# Small molecules in blood serum of wild-type C57BL/6J mice, negative-ion untargeted LC-MS

Serum came from roughly seven-month-old C57BL/6J mice that were the wild-type controls in a study of the 3xTg-AD mouse model of early Alzheimer's disease. The controls were only restrained every other day for four weeks, matching the handling of animals that received electroacupuncture or donepezil. Blood was taken by cardiac puncture and allowed to clot before the serum was separated. Metabolites were then profiled by untargeted reverse-phase liquid chromatography–mass spectrometry in negative ion mode.

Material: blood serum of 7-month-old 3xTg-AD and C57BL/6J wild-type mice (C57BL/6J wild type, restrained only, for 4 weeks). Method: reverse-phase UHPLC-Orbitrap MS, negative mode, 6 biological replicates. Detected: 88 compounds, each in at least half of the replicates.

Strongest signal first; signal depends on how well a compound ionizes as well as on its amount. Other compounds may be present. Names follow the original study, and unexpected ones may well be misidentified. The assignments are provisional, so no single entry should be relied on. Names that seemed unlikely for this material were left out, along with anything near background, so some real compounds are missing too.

LPC 16:0
LPC 18:0
LPE 22:6
LPE 20:4
Indoxyl sulfate
LPE 18:2
PC 18:0_18:2
LPC 20:4
LPC 18:1
Lactic acid
PC 16:0_18:1
LPE 18:0
LPC 20:5
Phenol sulfate
12-HETE
LPE 16:0
Uric acid
LPE 18:1
PC 18:0_22:6
PC 18:0_20:4
Citric acid
LPC 18:3
LPC 20:3
LPC 17:0
3-Methyl-2-oxovaleric acid
p-Cresol sulfate
LPC 20:0
Ketoleucine
3-Hydroxybutyric acid
Taurine
LPE 20:3
Indolelactic acid
Allantoin
2-Hydroxybutyric acid
Glucose
9,10-DiHOME
PE O-16:1/22:6
N-Acetyltryptophan
Pyruvic acid
Azelaic acid
Threonic acid
LPC 20:1
LPI 18:2
Malic acid
PC 18:0_18:1
Pseudouridine
LPC 20:2
LPC O-16:0
4-Hydroxyphenyllactic acid
Hyocholic acid
LPC O-18:1
LPE 16:1
LPC O-18:0
Cholic acid
PE P-18:0/22:6
N-Acetylleucine
Cer 34:1;O2
Isovalerylglycine
PE 38:6
2-Hydroxyisocaproic acid
Hexanoylglycine
2-Hydroxyisobutyric acid
4-Hydroxyproline
LPC O-16:1
p-Cresol glucuronide
LPE 22:4
2-Oxoglutaric acid
N-Acetyltyrosine
PE O-16:1/20:4
Citrulline
Creatine
Deoxycholic acid
Isobutyrylglycine
LPC 22:4
gamma-Glu-Leu
Phenyllactic acid
N2-Acetylornithine
Xanthosine
Acetylglycine
4-Ethylphenyl sulfate
LPC 15:0
2-Oxoadipic acid
Succinic acid
N-Acetylmethionine
Orotic acid
Phenylpyruvic acid
Kynurenic acid
Xanthurenic acid

Lysophospholipids lead the list, especially LPC 16:0, LPC 18:0 and the polyunsaturated LPE 22:6 and LPE 20:4. Gut-microbe-derived host conjugates such as indoxyl sulfate and phenol sulfate also rank high. Because this is serum, part of the 12-HETE signal may come from platelets activated during clotting, not from circulating blood.